7alpha-Hydroxy-3-oxo-4-cholestenoic acid

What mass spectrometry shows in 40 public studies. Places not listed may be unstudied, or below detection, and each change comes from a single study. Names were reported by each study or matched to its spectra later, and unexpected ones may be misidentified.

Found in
- blood plasma (Homo sapiens): 16 studies
- blood serum (Mus musculus): 7 studies
- blood serum (Homo sapiens): 6 studies
- liver (Mus musculus): 3 studies
- blood plasma (Mus musculus): 2 studies
- skin (Homo sapiens): 1 study
- patient-derived xenograft tumor (Homo sapiens with Mus musculus): 1 study
- breast tumor (Homo sapiens): 1 study
- HepaRG cells (Homo sapiens): 1 study
- glioblastoma xenograft (Homo sapiens with Mus musculus): 1 study
- pancreas (Homo sapiens): 1 study
- cecal contents (Mus musculus): 1 study
- gastrocnemius muscle (Mus musculus): 1 study
- placenta (Mus musculus): 1 study
- fetal serum (Mus musculus): 1 study
- striatum (Mus musculus): 1 study
- brain (Mus musculus): 1 study
- blood serum (Rattus norvegicus): 1 study
- blood serum (Sus scrofa): 1 study

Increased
- pancreatic tissue from patients with pancreatic ductal adenocarcinoma; PDAC tumor vs non-tumor pancreatic tissue: 2.2× (n=33)

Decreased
- human HepaRG cells; 5 µM tebufenpyrad (24 h) vs DMSO control: 12× (n=3)
- human HepaRG cells; 10 µM tebufenpyrad (24 h) vs DMSO control: 17× (n=3)
- skin biopsies from the lower leg of older human adults; acute wound edge day 1 vs unwounded skin: 2× (n=13)
- skin biopsies from the lower leg of older human adults; acute wound edge day 7 vs unwounded skin: 1.5× (n=13)